N1-Acetylspermine

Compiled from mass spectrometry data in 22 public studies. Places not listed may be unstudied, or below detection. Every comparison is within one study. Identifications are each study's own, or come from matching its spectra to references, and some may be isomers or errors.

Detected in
feces (Homo sapiens); 4 studies
colon (Homo sapiens); 3 studies
intestinal contents (Cyprinus carpio); 1 study
HepG2 cells (Homo sapiens); 1 study
colostrum (Homo sapiens); 1 study
HEK293 cells (Homo sapiens); 1 study
blood serum (Homo sapiens); 1 study
nasal lavage fluid (Homo sapiens); 1 study
sputum (Homo sapiens); 1 study
Calu-3 cells (Homo sapiens); 1 study
leukocytes (Homo sapiens); 1 study
colorectum (Homo sapiens); 1 study
pancreas (Homo sapiens); 1 study
cecal contents (Mus musculus); 1 study
duodenal contents (Mus musculus); 1 study
jejunal contents (Mus musculus); 1 study
ileal contents (Mus musculus); 1 study
colon contents (Mus musculus); 1 study
feces (Mus musculus); 1 study
feces (Mus musculus with Saccharomyces boulardii); 1 study
intestinal contents (Mus musculus); 1 study
abdominal aorta (Oryctolagus cuniculus); 1 study
feces (Trachemys scripta elegans); 1 study

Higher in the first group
human Calu-3 lung adenocarcinoma cells; SARS-CoV-2 (24 h) vs mock: 2.6× (n=4)
left colon tissue from colorectal cancer patients; left-sided tubular adenocarcinoma vs matched normal colon: 2.6× (n=10)
right colon tissue from colorectal cancer patients; right-sided tubular adenocarcinoma vs normal right colon: 2.4× (n=10)
right colon tissue from colorectal cancer patients; right-sided mucinous adenocarcinoma vs normal right colon: 4.1× (n=10)
pancreatic tissue from patients with pancreatic ductal adenocarcinoma; PDAC tumor vs non-tumor pancreatic tissue: 1.7× (n=33)